== SQDG 32:2 ==

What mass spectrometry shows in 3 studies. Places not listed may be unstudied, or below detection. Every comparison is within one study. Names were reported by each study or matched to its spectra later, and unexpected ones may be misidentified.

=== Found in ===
cultured cells (Chaetoceros tenuissimus)  1 study
cultured cells (Gephyrocapsa oceanica)  1 study
ocean water column (microbial community)  1 study